Extracellular metabolites of an evolved versus parental fumarate-producing Saccharomyces cerevisiae strain

A fumarate-producing yeast strain, built on a glycine-requiring chassis (SER3 and SER33 deleted) with a TCA cycle disruption, underwent about 100 days of adaptive laboratory evolution by serial transfer. After evolution it grew without glycine. The evolved strain was grown without glycine and its glycine-supplemented parent with it, and culture supernatants were compared by targeted GC-MS.

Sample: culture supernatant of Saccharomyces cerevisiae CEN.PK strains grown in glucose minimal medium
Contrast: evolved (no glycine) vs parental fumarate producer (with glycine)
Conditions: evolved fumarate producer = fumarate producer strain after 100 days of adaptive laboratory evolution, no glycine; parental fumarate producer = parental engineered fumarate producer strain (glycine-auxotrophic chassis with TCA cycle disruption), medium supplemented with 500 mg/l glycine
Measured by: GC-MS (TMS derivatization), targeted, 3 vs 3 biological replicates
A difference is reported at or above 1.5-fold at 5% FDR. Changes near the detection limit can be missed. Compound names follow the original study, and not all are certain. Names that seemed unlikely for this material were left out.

Of 16 compounds compared, 1 was higher and 4 lower in “evolved fumarate producer” than in “parental fumarate producer”.

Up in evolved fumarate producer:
name	fold change
2-Oxoglutaric acid	3.9×

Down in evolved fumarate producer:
molecule	fold change
Ornithine	4.7×
Succinic acid	2.3×
Pyroglutamic acid	1.9×
Putrescine	1.8×

2-Oxoglutaric acid rises, while ornithine, succinic acid, pyroglutamic acid and putrescine fall. The two groups differ in glycine supplementation as well as in evolutionary history, so the shifts may partly reflect the medium.